Glycerolipids, phospholipids and sphingolipids in healthy adult blood plasma by positive-mode LC-MS/MS

Lipids were extracted with methanol and MTBE from citrate plasma of healthy adult controls in a COVID-19 hospital study. The extracts were analysed by reversed-phase liquid chromatography and high-resolution tandem mass spectrometry in positive ion mode. Concentrations were estimated with deuterated internal standards for each lipid class. Positive mode captures triacylglycerols, diacylglycerols, cholesteryl esters, acylcarnitines and N-acylethanolamines alongside choline phospholipids.

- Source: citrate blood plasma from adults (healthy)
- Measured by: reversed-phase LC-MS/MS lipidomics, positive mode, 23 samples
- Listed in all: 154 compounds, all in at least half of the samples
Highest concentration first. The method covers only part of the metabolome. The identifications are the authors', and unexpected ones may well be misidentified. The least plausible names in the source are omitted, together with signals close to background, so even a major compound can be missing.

PC 16:0_18:2; PC 18:0_18:2; TG 16:0_18:1_18:1; TG 16:0_18:1_18:2; PC 16:0_20:4; SM 18:1;O2/16:0; LPC 16:0; PC 18:0_20:4.
PC 18:1_18:2; TG 18:0_18:1_18:2; TG 16:0_16:1_18:1; TG 16:1_18:1_18:2; TG 18:1_18:1_18:2; PC 16:0_22:6; TG 16:0_16:0_18:1; SM 18:1;O2/24:1.
PC 18:0_18:1; TG 16:0_16:1_18:2; LPC 18:0; LPC 18:2; TG 16:0_18:0_18:1; PC 18:0_20:3; SM 18:1;O2/22:0; TG 18:0_18:1_18:1.
PC 16:0_22:5; LPC 18:1; TG 18:1_18:2_18:2; SM 18:1;O2/18:0; TG 14:0_16:0_18:1; DG 18:1_18:2; SM 18:2;O2/24:1; TG 14:0_16:0_18:2.
PC 18:0_22:6; CE 18:2; PC O-36:4; PC 16:0_16:0; PC 16:0_16:1; TG 16:0_18:1_22:5; DG 18:1_18:1; PC O-38:5.
PC 16:0_20:5; SM 18:2;O2/16:0; TG 18:1_18:2_18:3; SM 18:1;O2/23:0; PE P-18:0_20:4; PE P-16:0_20:4; TG 16:0_18:2_18:3; TG 14:0_16:0_16:1.
TG 18:0_18:1_20:4; PE 18:1_18:1; TG 16:0_18:1_22:6; CE 20:4; PC O-34:1; TG 14:0_16:0_18:0; PC 16:1_18:2; PC O-34:2.
LPC 20:4; PC 18:0_22:5; PE P-18:1_20:4; DG 18:2_18:2; TG 16:0_16:0_18:0; PC O-38:4; TG 15:0_16:0_18:1; PE P-16:0_22:6.
PC 14:0_18:2; TG 14:0_16:1_18:2; PC 18:1_22:6; PE 18:2_18:2; TG 14:0_16:0_16:0; PE P-18:0_18:2; PC 14:0_16:0; PE 16:0_22:6.
CE 18:1; TG 16:0_18:2_22:6; PC O-38:6; PE 16:0_18:2; PE P-18:0_22:6; PC 16:0_18:0; PE 18:0_18:1; PC 17:0_20:4.
TG 18:0_18:0_18:1; TG 18:1_18:2_22:5; LPE 18:2; PC O-32:0; DG 16:0_18:1; PC 17:0_18:1; PE 18:0_22:6; TG 18:1_18:2_22:6.
LPE 18:1; PE P-16:0_18:2; LPC 16:1; PC O-32:1; LPC 20:3; TG 18:2_18:2_18:3; PE 18:1_18:2; LPC 17:0.
PI 38:4; LPE 18:0; TG 18:0_18:1_22:6; LPE 20:4; PE 16:0_18:1; DG 18:0_18:1; PE 18:1_20:4; LPE 16:0.
TG 16:0_18:0_18:0; PC 16:1_22:6; LPC 22:6; CE 22:6; CE 20:3; LPC 14:0; PE P-16:0_18:1; PE P-18:0_18:1.
PE P-18:0_22:5; CAR 18:1; PE P-16:0_20:5; LPE 22:6; LPC O-16:1; LPC 15:0; LPC O-16:0; PC 14:0_22:6.
PI 36:2; CAR 16:0; CE 18:3; PC O-36:1; LPC O-18:1; PE P-18:0_22:4; SM 32:0;O2; PI 36:3.
PI 34:2; CE 20:5; PC O-34:0; CAR 10:0; LPC 20:5; CAR 18:2; LPC 20:1; LPC 20:2.
PI 38:3; PI 36:4; CAR 18:0; LPC 22:5; PI 36:1; CAR 14:1; CAR 6:0; PI 34:1.
LPC O-18:0; CAR 8:0; CE 16:0; CAR 12:0; NAE 20:4; PI 38:5; CAR 16:1; CAR 14:0.
NAE 18:2; PI 38:6.

Phosphatidylcholines, led by PC 16:0_18:2, and triacylglycerols with palmitic, oleic and linoleic chains dominate, together with sphingomyelin SM 18:1;O2/16:0 and LPC 16:0. Acylcarnitines and N-acylethanolamines such as NAE 20:4 are detected only at the low end. The leading cholesteryl ester, CE 18:2, ranks below the major triacylglycerols, although cholesteryl esters are normally among the most abundant plasma lipids; this may partly reflect their weaker ionization in this method.